Metabolites in a pika gut-derived bacterial consortium grown on corn straw (negative-mode LC-MS)

A bacterial consortium was enriched from the gut microbiota of plateau pikas (Ochotona curzoniae) for its ability to degrade polyvinyl chloride (PVC). Here it was grown with corn straw, a lignocellulosic plant material, as its only carbon source through three 30-day acclimation cycles. The cell pellets were then extracted with methanol/water and profiled by reverse-phase LC-MS in negative ion mode.

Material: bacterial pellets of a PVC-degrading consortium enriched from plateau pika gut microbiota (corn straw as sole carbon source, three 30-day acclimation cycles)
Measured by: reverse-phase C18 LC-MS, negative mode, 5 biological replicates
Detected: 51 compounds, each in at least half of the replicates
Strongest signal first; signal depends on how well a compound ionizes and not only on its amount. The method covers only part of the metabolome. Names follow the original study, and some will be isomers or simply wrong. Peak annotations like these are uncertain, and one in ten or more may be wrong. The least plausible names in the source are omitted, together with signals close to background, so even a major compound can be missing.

Rank,Metabolite
1,2-Isopropylmalic acid
2,4-Hydroxybenzoic acid
3,FAD
4,3-Hydroxydecanoic acid
5,Phenyllactic acid
6,LPE 18:1
7,LPE 16:1
8,LPE 17:1
9,Mannitol
10,LPE 14:0
11,Gluconic acid
12,3-Hydroxymyristic acid
13,Xanthine
14,LPE 15:0
15,AMP
16,Glycerol 3-phosphate
17,Histidine
18,2-Oxoglutaric acid
19,GMP
20,Ergothioneine
21,Riboflavin
22,UMP
23,LPG 16:0
24,LPG 18:1
25,Glucose 1-phosphate
26,ADP
27,Biotin
28,Pantothenic acid
29,Arginine
30,LPA 18:1
31,ADP-ribose
32,Lauric acid
33,FMN
34,LPG 16:1
35,LPG 17:0
36,Dephospho-CoA
37,GDP
38,Guanosine
39,LPG 14:0
40,N-Acetylglutamic acid
41,Tryptophan
42,Citrulline
43,Pyridoxal 5'-phosphate
44,cis-Aconitic acid
45,UDP-N-acetylglucosamine
46,CDP
47,Inosine
48,LPG 15:0
49,IMP
50,Erythrose 4-phosphate
51,UDP-galactose

2-Isopropylmalic acid, an intermediate of bacterial leucine biosynthesis, dominates the list. Below it are 4-hydroxybenzoic acid, a phenolic that can come from lignin breakdown, and a set of lysophosphatidylethanolamines and lysophosphatidylglycerols typical of bacterial membranes. Pellets from straw cultures may also carry residual plant material.